Small molecules in serum of growing Holstein heifers, positive-ion LC-MS

Serum was taken from the tail vein of growing Holstein heifers, about seven months old, on a dairy farm in Shandong, China, in April, when temperature and humidity were comfortable. Small molecules were extracted with cold methanol and profiled by untargeted liquid chromatography–mass spectrometry in positive ion mode. Identities come from spectral library matching.

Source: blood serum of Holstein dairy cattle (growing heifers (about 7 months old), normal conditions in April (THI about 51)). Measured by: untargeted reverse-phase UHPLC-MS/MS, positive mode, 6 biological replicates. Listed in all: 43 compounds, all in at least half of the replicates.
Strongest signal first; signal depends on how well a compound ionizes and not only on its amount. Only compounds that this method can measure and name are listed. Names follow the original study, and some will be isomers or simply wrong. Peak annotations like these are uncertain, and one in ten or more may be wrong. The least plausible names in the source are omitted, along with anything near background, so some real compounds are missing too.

* Tryptophan
* Betaine
* LPC 18:3
* Choline
* Hypoxanthine
* Stearoyl ethanolamide
* CAR 18:0
* Palmitoylethanolamide
* Oleic acid
* CAR 16:0
* Pantothenic acid
* gamma-Glu-Leu
* CAR 18:1
* CAR 2:0
* LPC 15:0
* Pipecolic acid
* CAR 6:0
* Cytidine
* Indolelactic acid
* LPE 16:1
* PE O-16:1_18:1
* Progesterone
* Nicotinic acid
* 12,13-DiHOME
* CAR 16:1
* Leu-Pro
* CAR 18:2
* Adenosine
* 4-Hydroxyhippuric acid
* Val-Pro
* CAR 10:0
* Adenine
* Riboflavin
* Asp-Glu
* Ala-Ile
* gamma-Glu-Gln
* Biliverdin
* Tyr-Ala
* Thiamine
* DG 18:1_18:2
* gamma-Glu-Met
* Equol
* DG 18:0_18:1

Tryptophan, betaine and choline are among the strongest signals. A series of acylcarnitines is also present, from acetylcarnitine (CAR 2:0) to long-chain species such as CAR 16:0 and CAR 18:0.